## Diferuloylputrescine

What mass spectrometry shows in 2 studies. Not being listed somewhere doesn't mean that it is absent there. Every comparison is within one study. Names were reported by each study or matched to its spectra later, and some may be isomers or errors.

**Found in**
* bud (Lycium barbarum); 1 study
* leaf (Zea mays); 1 study

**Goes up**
* leaves of Zea mays B73 seedlings; PEG-6000 osmotic stress (96 h) vs before treatment: 11× (n=3)